== Taurodeoxycholic acid ==

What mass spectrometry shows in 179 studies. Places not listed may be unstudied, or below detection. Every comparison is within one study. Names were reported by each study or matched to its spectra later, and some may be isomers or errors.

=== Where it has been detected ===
• feces (Mus musculus)  27 studies
• blood serum (Mus musculus)  24 studies
• blood plasma (Homo sapiens)  21 studies
• feces (Homo sapiens)  17 studies
• liver (Mus musculus)  16 studies
• blood serum (Homo sapiens)  14 studies
• cecal contents (Mus musculus)  11 studies
• blood plasma (Mus musculus)  6 studies
• blood serum (Rattus norvegicus)  6 studies
• colon contents (Mus musculus)  4 studies
• blood serum (Ovis aries)  3 studies
• blood serum (Bos taurus)  2 studies
• meconium (Homo sapiens)  2 studies
• quadriceps muscle (Mus musculus)  2 studies
• blood plasma (Rattus norvegicus)  2 studies
• feces (Rattus norvegicus)  2 studies
• liver (Rattus norvegicus)  2 studies
• jejunum (Bos grunniens)  1 study
• jejunum (Bos grunniens with Escherichia coli)  1 study
• jejunum (Bos grunniens with Escherichia coli with Pediococcus pentosaceus)  1 study
• blood plasma (Bos taurus)  1 study
• feces (Bos taurus)  1 study
• blood plasma (Canis lupus familiaris)  1 study
• blood plasma (Capra hircus)  1 study
• rectal contents (Capra hircus)  1 study
• blood serum (Capra hircus)  1 study
• feces (Felis catus)  1 study
• ileal contents (Gallus gallus)  1 study
• colostrum (Homo sapiens)  1 study
• dried blood spot (Homo sapiens)  1 study
• patient-derived xenograft tumor (Homo sapiens with Mus musculus)  1 study
• HepaRG cells (Homo sapiens)  1 study
• liver (Homo sapiens)  1 study
• ascending aorta (Homo sapiens)  1 study
• follicular fluid (Homo sapiens)  1 study
• pancreas (Homo sapiens)  1 study
• feces (Mus musculus with Rhizopus microsporus)  1 study
• jejunum (Mus musculus)  1 study
• feces (Mus musculus with Limosilactobacillus fermentum)  1 study
• heart (Mus musculus)  1 study
• gastrocnemius muscle (Mus musculus)  1 study
• colon (Mus musculus)  1 study
• colorectal tumor (Mus musculus)  1 study
• intestinal contents (Mus musculus)  1 study
• colonic contents (Mus musculus)  1 study
• stomach (Mus musculus)  1 study
• visceral white adipose tissue (Mus musculus)  1 study
• placenta (Mus musculus)  1 study
• brain (Mus musculus)  1 study
• cecal contents (Rattus norvegicus)  1 study
• esophagus (Rattus norvegicus)  1 study
• colon (Rattus norvegicus)  1 study
• ileal contents (Rattus norvegicus)  1 study
• intestinal contents (Rattus norvegicus)  1 study
• feces (Rhinolophus ferrumequinum)  1 study
• blood serum (Sus scrofa)  1 study
• jejunal contents (Sus scrofa)  1 study
• jejunal contents (Sus scrofa with Limosilactobacillus reuteri)  1 study
• blood plasma (Sus scrofa)  1 study
• jejunum (Sus scrofa)  1 study

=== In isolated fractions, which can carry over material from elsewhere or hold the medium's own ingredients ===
• duodenum, mucus (Camelus bactrianus)  1 study
• jejunum, mucus (Camelus bactrianus)  1 study
• ileum, mucus (Camelus bactrianus)  1 study
• HepaRG cells, culture medium (Homo sapiens)  1 study
• hepatocytes, culture medium (Homo sapiens)  1 study

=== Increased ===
• hepatocellular carcinoma vs healthy donors — human blood plasma — 7.8x (n=35)
• benign hepatic lesions vs healthy donors — human blood plasma — 2.3x (n=35)
• hepatocellular carcinoma vs benign hepatic lesions — human blood plasma — 3x (n=68)
• preterm vs term delivery, both without PCOS — mid-trimester blood plasma of pregnant women — 1.9x (n=41)
• Parkinson's disease vs healthy controls — human blood plasma — 3.8x (n=20)
• gefitinib vs untreated, in NSCLC model — serum of mice — 6.2x (n=8)
• end-stage renal disease vs healthy — blood serum of adults — 2.5x (n=68)
• calorie restriction (fasted overnight) vs ad libitum feeding (not fasted) — blood serum of 87-week-old female C57BL/6J mice — 4.3x (n=8)
• calorie restriction in two meals (fasted overnight) vs ad libitum feeding (not fasted) — blood serum of 87-week-old female C57BL/6J mice — 2.5x (n=8)
• DSS-induced colitis vs normal control — cecal contents of female C57BL/6N mice — 310x (n=6)
• high-fat diet vs normal diet, 1 day — caecal content of male C57BL/6J mice — 4.5x (n=5)
• high-fat diet vs normal diet, 3 days — caecal content of male C57BL/6J mice — 4.4x (n=4)
• high-fat diet vs normal diet, 56 days — caecal content of male C57BL/6J mice — 4.1x (n=7)
• bile acid supplementation vs none, both on normal diet for 56 days — caecal content of male C57BL/6J mice — 3.9x (n=7)
• Faecalibacterium prausnitzii plus Peptostreptococcus stomatis vs no bacterial intervention — colorectal tumours of AOM/DSS-treated female C57BL/6J mice — 4.7x (n=3)
• surgically induced reflux esophagitis vs sham surgery, both given saline — lower esophagus of male Wistar rats — 4.4x (n=6)
• oncolytic VSVΔ51 injection vs PBS — feces of female mice — 7.8x (n=4)
• NAFLD-inducing high-fat diet vs normal diet — feces of mice — 4x (n=6)
• cefaclor exposure vs no antibiotic — feces of male C57BL/6J mice — 4.6x (n=10)
• high-fat diet vs control diet — feces of mice — 5x (n=3)
• cecal transfer from exercise-trained vs sedentary donors, both with hindlimb immobilization — gastrocnemius muscle of adult female C57BL/6J mice — 9.3x (n=9)
• 2-h nighttime restricted feeding vs ad libitum regular diet — liver of young male C57BL/6J mice — 1.6x (n=5)
• intermittent fasting vs control — liver tissue of mice with MAFLD-associated hepatocellular carcinoma — 3.7x (n=5)

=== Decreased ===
• thoracic aortic aneurysm vs non-diseased aorta — surgically resected human ascending aorta tissue — 1.7x (n=21)
• high-fat high-fructose diet vs basal diet (10 weeks) — blood plasma of male Sprague-Dawley rats — 3.7x (n=6)
• DSS-induced colitis vs healthy control — cecal contents of C57 mice — 3x (n=8)
• gliadin gavage vs vehicle, both with DSS colitis — cecal contents of male mice with DSS-induced colitis — 11x (n=6)
• Lactobacillus xujianguonis HT111-2 vs no treatment, both with DSS colitis — cecal contents of female C57BL/6N mice — 540x (n=6)
• Lactobacillus xujianguonis 06-2 vs no treatment, both with DSS colitis — cecal contents of female C57BL/6N mice — 12x (n=6)
• Envigo (hyperparasitemia-susceptible) vs Jackson (resistant) vendor mice — cecal content of 7-week-old female C57BL/6 mice — 2.2x (n=6)
• antibiotics vs untreated, both on high-fat diet for 56 days — caecal content of male C57BL/6J mice — 11x (n=7)
• quercetin (100 mg/kg, 14 days) vs saline, both with reflux esophagitis — lower esophagus of male Wistar rats — 5.4x (n=6)
• vancomycin vs saline, day 7 — feces of female C57BL/6J mice — 170x (n=5)
• levofloxacin vs saline, day 7 — feces of female C57BL/6J mice — 47x (n=5)
• linezolid vs saline, day 7 — feces of female C57BL/6J mice — 85x (n=5)
• DSS-induced colitis vs healthy — feces of mice — 4.6x (n=9)
• PDAC tumor vs non-tumor pancreatic tissue — pancreatic tissue from patients with pancreatic ductal adenocarcinoma — 3.2x (n=33)

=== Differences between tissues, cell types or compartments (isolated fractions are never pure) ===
• ileal vs duodenal Peyer's patches — Camelus bactrianus mucus — 11x lower (n=6)